**TG 40:1**

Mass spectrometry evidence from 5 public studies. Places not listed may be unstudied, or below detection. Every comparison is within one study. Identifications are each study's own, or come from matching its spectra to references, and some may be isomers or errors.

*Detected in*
blood plasma (Homo sapiens)	2 studies
urine (Homo sapiens)	1 study
breast milk (Homo sapiens)	1 study
esophageal squamous cell carcinoma cells (Homo sapiens)	1 study